== cis-Zeatin riboside ==

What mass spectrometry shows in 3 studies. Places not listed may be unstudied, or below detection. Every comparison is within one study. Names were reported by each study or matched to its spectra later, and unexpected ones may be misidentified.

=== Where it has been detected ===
- bract (Ephedra monosperma)  1 study
- stem (Ephedra monosperma)  1 study
- root (Nicotiana tabacum)  1 study
- leaf (Zea mays)  1 study

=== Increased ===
- 48 h re-watering vs 96 h PEG-6000 osmotic stress, in leaves of Zea mays B73 seedlings: 1.9x (n=3)
- chemical plus bio-organic fertilizer vs chemical fertilizer alone, in roots of Nicotiana tabacum plants grown in rhizoboxes: 2.8x (n=3)
- chemical plus organic fertilizer vs chemical fertilizer alone, in roots of Nicotiana tabacum plants grown in rhizoboxes: 2.5x (n=3)

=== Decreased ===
- PEG-6000 osmotic stress (48 h) vs before treatment, in leaves of Zea mays B73 seedlings: 2.1x (n=3)
- PEG-6000 osmotic stress (96 h) vs before treatment, in leaves of Zea mays B73 seedlings: 1.8x (n=3)

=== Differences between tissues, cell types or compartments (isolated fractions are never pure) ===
- stem vs bract, first developmental stage, in Ephedra monosperma: 1.9x lower (n=3)
- stem vs bract, third developmental stage, in Ephedra monosperma: 1.7x lower (n=3)
- stem vs bract, fourth developmental stage, in Ephedra monosperma: 2x lower (n=3)